# PE P-36:4

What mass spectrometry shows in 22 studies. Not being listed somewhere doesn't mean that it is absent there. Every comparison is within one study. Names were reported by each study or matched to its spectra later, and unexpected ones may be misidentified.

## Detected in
blood serum (Mus musculus)  3 studies
liver (Mus musculus)  3 studies
blood plasma (Homo sapiens)  2 studies
gastrocnemius muscle (Mus musculus)  2 studies
heart (Mus musculus)  2 studies
MDA-MB-231 cells (Homo sapiens)  1 study
skeletal muscle (Homo sapiens)  1 study
heart left ventricle (Homo sapiens)  1 study
breast milk (Homo sapiens)  1 study
colorectal cancer organoids (Homo sapiens)  1 study
monocyte-derived macrophages (Homo sapiens with Mycobacterium tuberculosis)  1 study
tumor-associated macrophages (Mus musculus)  1 study
brown adipose tissue (Mus musculus)  1 study
cerebral cortex (Mus musculus)  1 study
liver (Rattus norvegicus)  1 study
colon (Rattus norvegicus)  1 study

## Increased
heart of mice; nicotinamide riboside chow (8 weeks) vs control chow, Taz knockout: 1.5x (n=6)